Semen metabolites in men aged 45-54 versus men aged 26-30 (HILIC LC-MS, positive ion mode)

Whole semen from healthy men aged 45 to 54 was compared with semen from men aged 26 to 30. Both groups were screened to exclude metabolic disease, long-term toxin or tobacco exposure and known causes of infertility. Metabolites were measured by hydrophilic-interaction chromatography with high-resolution mass spectrometry in positive ion mode. The groups consist of different men, so age-linked differences in diet and health may contribute alongside changes in the reproductive tract.

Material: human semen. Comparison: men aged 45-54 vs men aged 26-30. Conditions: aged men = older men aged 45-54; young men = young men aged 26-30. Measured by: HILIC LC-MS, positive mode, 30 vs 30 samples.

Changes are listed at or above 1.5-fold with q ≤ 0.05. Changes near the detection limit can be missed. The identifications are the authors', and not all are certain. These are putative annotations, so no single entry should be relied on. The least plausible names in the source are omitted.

Of 110 compounds tested, none was higher and 2 lower in “aged men” than in “young men”.

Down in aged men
{"name": "Adenosine", "fold": "2.9×", "consistent_replicates": "23/30"}
{"name": "Arg-Pro", "fold": "1.6×", "consistent_replicates": "23/30"}

Adenosine and the dipeptide Arg-Pro are lower in the older men. Adenosine in semen can shift with the time between ejaculation and freezing, so this difference should be read with caution.